Serum metabolites in lung cancer compared with pulmonary tuberculosis (Homo sapiens)

Fasting blood serum from patients with pathologically confirmed lung cancer and from patients with post-primary pulmonary tuberculosis was profiled by untargeted reverse-phase liquid chromatography–mass spectrometry in positive ion mode. The two diseases can present with similar symptoms and ambiguous imaging, so a blood test that separates them would help diagnosis. Serum was deproteinized with acetonitrile before analysis.

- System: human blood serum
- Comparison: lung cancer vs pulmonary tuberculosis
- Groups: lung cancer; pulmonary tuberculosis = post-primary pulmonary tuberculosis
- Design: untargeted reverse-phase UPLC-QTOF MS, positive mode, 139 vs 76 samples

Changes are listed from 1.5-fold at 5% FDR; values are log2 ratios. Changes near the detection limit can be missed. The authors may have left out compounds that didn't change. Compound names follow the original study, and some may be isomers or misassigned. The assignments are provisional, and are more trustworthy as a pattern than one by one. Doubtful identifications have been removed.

Of 4 compounds tested, 1 was higher and none lower in “lung cancer” than in “pulmonary tuberculosis”.

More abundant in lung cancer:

| molecule | log2 ratio | same direction in |
| --- | --- | --- |
| Phe-Phe | +1.2 | 81/86 |

Phenylalanylphenylalanine, a dipeptide of two phenylalanine residues, is higher in lung cancer serum than in tuberculosis serum. The two patient groups were recruited at different hospitals, which is a possible source of pre-analytical differences.